GC-MS metabolites in soybean rhizosphere soil inoculated with Nigrospora oryzae

Soybean plants were grown with the fungus Nigrospora oryzae as part of a study on how arbuscular mycorrhizal fungi and other fungi shape the microbial community and chemistry of the rhizosphere. At flowering, the soil clinging tightly to the roots was washed off with phosphate-buffered saline and extracted. Small polar molecules and fatty acids were detected by gas chromatography–mass spectrometry after derivatization.

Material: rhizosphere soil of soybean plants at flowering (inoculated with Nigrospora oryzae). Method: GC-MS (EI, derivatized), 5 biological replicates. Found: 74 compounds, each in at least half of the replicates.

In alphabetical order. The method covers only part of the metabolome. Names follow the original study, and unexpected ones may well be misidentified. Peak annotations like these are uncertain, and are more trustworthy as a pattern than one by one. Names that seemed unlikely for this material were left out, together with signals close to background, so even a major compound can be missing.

Name,Found in
3-Hydroxybenzoic acid,5/5
3-Hydroxybutyric acid,5/5
3-Hydroxymyristic acid,3/5
Aconitic acid,5/5
Alanine,5/5
Arabinose,5/5
Arabitol,4/5
Arachidic acid,5/5
Asparagine,5/5
Behenic acid,5/5
Benzoic acid,5/5
beta-Sitosterol,5/5
Capric acid,5/5
Caprylic acid,5/5
Daidzein,5/5
Erythronic acid,5/5
Ethanolamine,5/5
Fucose,5/5
Fumaric acid,5/5
GABA,5/5
Galactinol,5/5
Galactose,5/5
Galacturonic acid,5/5
Gluconic acid,5/5
Glucose,5/5
Glucuronic acid,5/5
Glutamic acid,3/5
Glutamine,5/5
Glyceric acid,4/5
Glycerol,5/5
Glycerol 3-phosphate,4/5
Glycerol-3-galactoside,5/5
Glycine,5/5
Glycolic acid,5/5
Hexacosanol,4/5
Isoleucine,5/5
Lactic acid,5/5
Lauric acid,5/5
Lignoceric acid,5/5
Linoleic acid,5/5
Malic acid,5/5
Malonic acid,5/5
Mannose,5/5
MG 16:0,5/5
MG 18:0,5/5
Myristic acid,5/5
Nonanoic acid,5/5
Octadecanol,5/5
Oleic acid,5/5
Ornithine,5/5
Palmitic acid,5/5
Pentadecanoic acid,3/5
Phenylalanine,5/5
Phytol,5/5
Pinitol,5/5
Proline,5/5
Putrescine,5/5
Pyroglutamic acid,5/5
Pyruvic acid,5/5
Quinic acid,5/5
Ribose,5/5
Serine,5/5
Shikimic acid,5/5
Stearic acid,5/5
Stigmasterol,5/5
Succinic acid,5/5
Sucrose,5/5
Threonine,5/5
Thymine,5/5
Trehalose,5/5
Tyrosine,5/5
Uracil,5/5
Urea,5/5
Valine,5/5

The list mixes general microbial and plant metabolites (sugars, organic acids, amino acids, fatty acids) with compounds characteristic of soybean roots, such as pinitol, galactinol and the isoflavone daidzein. Trehalose, a storage sugar of fungi and bacteria, is also detected. Rhizosphere soil holds both root exudates and microbial products, so these compounds cannot be assigned to one source.